# PE 16:1_20:4

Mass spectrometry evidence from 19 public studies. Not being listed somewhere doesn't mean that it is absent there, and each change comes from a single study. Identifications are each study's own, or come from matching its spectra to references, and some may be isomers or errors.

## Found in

- liver (Mus musculus); 2 studies
- heart (Mus musculus); 2 studies
- breast cancer xenograft (Homo sapiens with Mus musculus); 1 study
- breast cancer xenograft (Homo sapiens with Mus musculus with Gallus gallus); 1 study
- platelets (Homo sapiens); 1 study
- corneal epithelial cells (Homo sapiens); 1 study
- corneal epithelial cells (Homo sapiens with Panax notoginseng); 1 study
- lung (Homo sapiens); 1 study
- gingiva (Homo sapiens); 1 study
- OVCAR-8 cells (Homo sapiens); 1 study
- 786-O cells (Homo sapiens); 1 study
- skin wound (Mus musculus); 1 study
- inguinal white adipose tissue (Mus musculus); 1 study
- tear fluid (Mus musculus); 1 study
- colon (Mus musculus); 1 study
- C2C12 cells (Mus musculus); 1 study
- kidney (Mus musculus); 1 study
- macrophages (Mus musculus); 1 study
- retina (Mus musculus); 1 study

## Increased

- biofilm-infected diabetic skin wound tissue of C57BL/6J mice; Rhein hydrogel vs vehicle: 2.1-fold (n=3)
- donor T follicular helper cells sorted from spleens of mouse recipients 8 days after LCMV infection; Acaca deficiency vs control, day 8 after LCMV infection: 2.4-fold (n=4)

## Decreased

- human primary triple-negative breast cancer patient-derived xenograft tumour tissue; day 9 vs day 2 on chick CAM, fresh fragments: 2.3-fold (n=3)
- kidneys of male C57BL/6J mice; ischemia-reperfusion injury (45 days) vs uninjured, aged mice: 1.6-fold (n=3)
- kidneys of 8-month-old female C57BL/6J mice; high-fat diet vs normal control chow: 1.6-fold (n=3)